Metabolites annotated in orthotopic 4T1 mammary tumours of BALB/c mice with or without butyl benzyl phthalate exposure

Female BALB/c mice were given butyl benzyl phthalate, a plasticizer with weak oestrogen-like activity, at 0.2 or 20 mg/kg/day, or no exposure, for 18 weeks. 4T1-Luc cells, a mouse triple-negative breast cancer line, were then implanted in the mammary fat pad, and the tumours were collected four weeks later. The aqueous phase of a methanol–chloroform extract of central tumour tissue was analysed by reverse-phase UPLC-QTOF mass spectrometry in negative ion mode, and names were assigned by database matching.

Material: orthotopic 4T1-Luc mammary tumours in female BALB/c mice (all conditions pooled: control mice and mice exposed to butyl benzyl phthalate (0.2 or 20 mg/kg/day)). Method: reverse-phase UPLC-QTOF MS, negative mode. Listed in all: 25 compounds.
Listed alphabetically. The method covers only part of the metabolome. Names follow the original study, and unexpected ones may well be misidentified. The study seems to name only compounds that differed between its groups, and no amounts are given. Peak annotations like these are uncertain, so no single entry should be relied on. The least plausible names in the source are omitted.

12,13-DiHOME; 2-Phosphoglyceric acid; 9,10-DiHOME; Adrenic acid; Asparagine; Citric acid; Citrulline; Cytidine; Docosahexaenoic acid; Docosapentaenoic acid; Glutamic acid; Glutamine; Glutathione.
Glutathione disulfide; Glycerophosphoethanolamine; GMP; Histidine; Isocitric acid; Linoleic acid; Pyroglutamic acid; Serine; Taurine; UMP; Uridine; Xylulose 5-phosphate.

The names cover several areas of central metabolism: the TCA cycle intermediates citrate and isocitrate, the glutathione/glutathione disulfide redox pair, amino acids, and nucleotides such as GMP and UMP. They also include polyunsaturated fatty acids (linoleic, adrenic, docosapentaenoic and docosahexaenoic acids) and the linoleate-derived diols 9,10- and 12,13-DiHOME. Annotation was done mainly on features that differed between exposure groups, so this is a selection rather than a full inventory of the tumour metabolome.